# Metabolite differences between low- and high-virulence clinical Acinetobacter baumannii isolates

Clinical isolates of the hospital pathogen Acinetobacter baumannii were sorted into low- and high-virulence groups. Isolates from both groups were grown in LB broth to the same optical density and profiled by gas chromatography–mass spectrometry. The study set out to find metabolites that distinguish the two virulence classes and might be used to reduce virulence.

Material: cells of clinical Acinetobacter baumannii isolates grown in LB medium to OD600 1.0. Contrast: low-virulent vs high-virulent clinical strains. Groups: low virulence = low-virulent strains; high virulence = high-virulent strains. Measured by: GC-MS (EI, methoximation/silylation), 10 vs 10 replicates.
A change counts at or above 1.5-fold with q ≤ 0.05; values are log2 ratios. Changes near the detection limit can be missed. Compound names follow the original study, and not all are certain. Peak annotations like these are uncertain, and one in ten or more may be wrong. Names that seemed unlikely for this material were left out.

Of 42 compounds tested, 5 were higher and 12 lower in “low virulence” than in “high virulence”.

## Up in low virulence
molecule	log2 ratio	replicates agreeing
Proline	+0.9	10/10
Leucine	+0.7	10/10
Serine	+0.7	8/10
Threonine	+0.7	9/10
N-Acetylglucosamine	+0.6	10/10

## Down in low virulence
name	log2 ratio	replicates agreeing
2-Oxoglutaric acid	-1.5	10/10
Thymine	-1.4	10/10
Fumaric acid	-1.3	10/10
Cystine	-1.3	9/10
Asparagine	-1.3	10/10
Uracil	-1.0	10/10
Stearic acid	-0.8	10/10
Hypoxanthine	-0.8	10/10
Citric acid	-0.7	10/10
Adenine	-0.6	10/10
Valine	-0.6	10/10
Glycolic acid	-0.6	9/10

Compared with high-virulence isolates, low-virulence isolates have more serine, threonine, proline and leucine. They have less of the TCA-cycle intermediates 2-oxoglutarate, fumarate and citrate, and less of the nucleobases thymine, uracil, adenine and hypoxanthine. The groups are independent clinical isolates with their own genetic backgrounds, so some differences may reflect strain lineage and not virulence itself.